# Metabolite changes in developing faba bean seeds (grain cultivar QiDou No.2) between 30 and 45 days after anthesis

Whole developing seeds of the grain faba bean cultivar QiDou No.2 were taken from field-grown pods at 30 and 45 days after anthesis, frozen at once, and extracted in aqueous methanol for untargeted reverse-phase LC-MS in positive ion mode. This interval falls during seed filling, when the seed accumulates storage reserves and moves toward maturation and drying. Faba bean seed coats are rich in flavonoids, including flavan-3-ols and their oligomers, the proanthocyanidins.

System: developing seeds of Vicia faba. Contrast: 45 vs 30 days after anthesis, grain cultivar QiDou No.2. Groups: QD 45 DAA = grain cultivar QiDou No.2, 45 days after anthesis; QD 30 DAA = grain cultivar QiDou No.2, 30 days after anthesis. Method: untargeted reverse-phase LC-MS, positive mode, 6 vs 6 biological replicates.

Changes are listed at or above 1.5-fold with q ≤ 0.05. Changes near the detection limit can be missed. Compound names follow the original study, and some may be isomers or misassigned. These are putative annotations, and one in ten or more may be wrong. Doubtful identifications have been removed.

Of 38 compounds tested, 11 were higher and 9 lower in “QD 45 DAA” than in “QD 30 DAA”.

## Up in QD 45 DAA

| name | fold change | replicates agreeing |
| --- | --- | --- |
| CDP-choline | 61× | 6/6 |
| Argininosuccinic acid | 35× | 6/6 |
| gamma-Glu-Leu | 22× | 6/6 |
| Ornithine | 11× | 6/6 |
| Glycerophosphocholine | 9.7× | 6/6 |
| Arginine | 8.3× | 6/6 |
| Betaine | 7× | 6/6 |
| Phosphocholine | 6× | 6/6 |
| Xanthine | 5.9× | 6/6 |
| Glu-Ala | 2× | 5/6 |
| 1-Pyrroline-5-carboxylic acid | 1.9× | 6/6 |

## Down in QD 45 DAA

| molecule | fold change | replicates agreeing |
| --- | --- | --- |
| Epicatechin | 3100× | 6/6 |
| Procyanidin B2 | 2200× | 6/6 |
| Gallocatechin | 890× | 6/6 |
| Cytidine | 220× | 6/6 |
| CMP | 14× | 6/6 |
| Glutamine | 3.7× | 6/6 |
| Hypoxanthine | 3.1× | 6/6 |
| DG 18:3_18:3 | 2.5× | 6/6 |
| Lysine | 2.1× | 6/6 |

The flavan-3-ols epicatechin and gallocatechin and the dimer procyanidin B2 fall by about three orders of magnitude; cytidine and CMP also fall. Arginine, ornithine and argininosuccinic acid rise, as do choline metabolites (CDP-choline, phosphocholine, glycerophosphocholine, betaine). Monomeric flavan-3-ols are known to polymerize and oxidize in maturing seed coats, so part of their loss may be a fall in extractable monomer and not only reduced synthesis.